# PC O-32:0

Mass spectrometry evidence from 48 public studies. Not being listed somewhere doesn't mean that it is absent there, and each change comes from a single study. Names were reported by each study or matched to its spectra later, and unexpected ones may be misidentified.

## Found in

- blood plasma (Homo sapiens): 6 studies
- blood serum (Homo sapiens): 5 studies
- heart (Mus musculus): 4 studies
- lung (Canis lupus familiaris): 1 study
- lung (Canis lupus familiaris with Toxocara canis): 1 study
- peripheral blood mononuclear cells (Homo sapiens): 1 study
- Huh7 cells (Homo sapiens): 1 study
- iPSC-derived neural cells (Homo sapiens): 1 study
- skeletal muscle (Homo sapiens): 1 study
- iPSC-derived brain organoids (Homo sapiens): 1 study
- heart left ventricle (Homo sapiens): 1 study
- breast cancer cell lines (Homo sapiens): 1 study
- colorectal tumor (Homo sapiens): 1 study
- neuroblastoma PDX-derived organoid cells (Homo sapiens): 1 study
- HCT116 cells (Homo sapiens): 1 study
- DLD-1 cells (Homo sapiens): 1 study
- breast milk (Homo sapiens): 1 study
- HepG2 cells (Homo sapiens): 1 study
- esophageal squamous cell carcinoma cells (Homo sapiens): 1 study
- OVCAR-8 cells (Homo sapiens): 1 study
- corpus callosum (Homo sapiens): 1 study
- monocyte-derived macrophages (Homo sapiens with Mycobacterium tuberculosis): 1 study
- gastrocnemius muscle (Mus musculus): 1 study
- liver (Mus musculus): 1 study
- spleen B cells (Mus musculus): 1 study
- C2C12 cells (Mus musculus): 1 study
- hepatocytes (Mus musculus): 1 study
- brain (Mus musculus): 1 study
- inner ear (Mus musculus): 1 study
- CD8-positive T cells (Mus musculus): 1 study
- brown adipose tissue (Mus musculus): 1 study
- blood plasma (Mus musculus): 1 study
- cerebral cortex (Mus musculus): 1 study
- colon contents (Mus musculus): 1 study
- colon contents (Mus musculus with Trichinella spiralis): 1 study
- ovary (Mytilus edulis): 1 study
- testis (Mytilus edulis): 1 study
- skeletal muscle satellite cells (Ovis aries): 1 study

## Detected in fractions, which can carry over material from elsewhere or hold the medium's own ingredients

- BV-2 cells, culture medium (Mus musculus): 1 study
- SK-N-SH cells, virions (Tick-borne encephalitis virus with Homo sapiens): 1 study

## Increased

- 48 h activation vs naive (0 h), in splenic CD8+ T cells from 8-week-old C57BL/6J mice, cultured in vitro: 3.1x (n=3)
- 96 h after activation vs naive (0 h), in splenic CD8+ T cells from 8-week-old C57BL/6J mice, cultured in vitro: 4.7x (n=3)
- four weeks of swimming exercise vs sedentary, in heart tissue of C57BL/6J mice: 1.5x (n=5)

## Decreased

- Trichinella spiralis infection (8 dpi) vs uninfected, in colon contents of male C57BL/6 mice: 2.8x (n=6)
- insulin adipogenic induction vs uninduced, in cultured skeletal muscle satellite cells isolated from longissimus dorsi of 1-day-old Hu sheep: 1.8x (n=6)

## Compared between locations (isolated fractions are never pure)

- ovary vs testis, in Mytilus edulis: 1.9x higher (n=43)